Title: Lipids of bone-marrow adipose tissue from wild-type Wuzhishan pigs (positive-ion mode)

Adipose tissue from the bone marrow was collected from adult female Wuzhishan miniature pigs after a 24-hour fast. Marrow fat lies among blood-forming cells, so samples are likely to include some haematopoietic tissue. Lipids were extracted with methyl tert-butyl ether and analysed by C30 reversed-phase LC-MS in positive-ion mode. These animals served as wild-type controls in a study of pigs lacking apolipoprotein E and the LDL receptor.

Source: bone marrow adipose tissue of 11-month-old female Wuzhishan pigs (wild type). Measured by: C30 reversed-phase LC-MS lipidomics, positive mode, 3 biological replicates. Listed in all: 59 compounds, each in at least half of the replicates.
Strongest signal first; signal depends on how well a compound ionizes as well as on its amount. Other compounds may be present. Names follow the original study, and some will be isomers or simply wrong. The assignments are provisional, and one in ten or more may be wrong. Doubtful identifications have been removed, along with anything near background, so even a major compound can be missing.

1. TG 16:1_18:1_18:1
2. TG 18:2_18:2_18:2
3. TG 18:1_18:2_18:2
4. TG 16:0_18:1_18:1
5. TG 18:0_18:2_18:2
6. TG 16:1_16:1_18:1
7. TG 18:2_18:2_18:3
8. PC 18:0_18:2
9. TG 16:1_16:1_18:0
10. TG 18:2_18:2_20:1
11. TG 16:0_16:1_16:1
12. TG 17:0_18:1_18:1
13. TG 17:1_18:1_18:1
14. TG 16:0_16:0_18:1
15. TG 17:1_18:1_18:2
16. SM 18:1;O2/16:0
17. DG 18:1_18:2
18. DG 16:0_18:0
19. SM 18:1;O2/18:0
20. DG 18:2_18:2
21. PE P-18:0_20:4
22. SM 18:1;O2/20:0
23. DG 16:0_16:0
24. PI 18:0_20:4
25. Cer 18:1;O2/16:0
26. DG 18:0_18:0
27. PE P-18:0/22:4
28. PS 18:0_20:4
29. GlcCer 18:1;O2/22:0
30. Cer 18:1;O2/18:0
31. Cer 18:1;O2/22:0
32. Sphinganine
33. SM 33:1;O2
34. TG 16:0_16:0_17:0
35. Cer 18:1;O2/23:0
36. PC 14:0_18:2
37. LPG 16:0
38. CAR 18:0
39. LPC 18:1
40. LPE 20:4
41. LPC 20:4
42. PE 16:0_22:6
43. Palmitoylethanolamide
44. LPC P-16:0 — found in 2 of 3
45. CAR 14:0
46. LPE P-16:0
47. LPE 22:4
48. CAR 16:1
49. CE 18:1 — found in 2 of 3
50. LPC 18:3
51. LPC 16:1
52. CAR 2:0
53. CAR 14:1
54. LPG 18:0
55. LPC P-18:1
56. LPC 20:5
57. CE 20:2 — found in 2 of 3
58. LPS 18:1
59. 2-Methylbutyrylcarnitine

Triacylglycerols dominate, but phosphatidylcholine 18:0_18:2 and sphingomyelin 16:0 rank relatively high, which fits the admixture of marrow cells and their membranes. Low-abundance lysophospholipids, acylcarnitines and cholesteryl esters are also detected.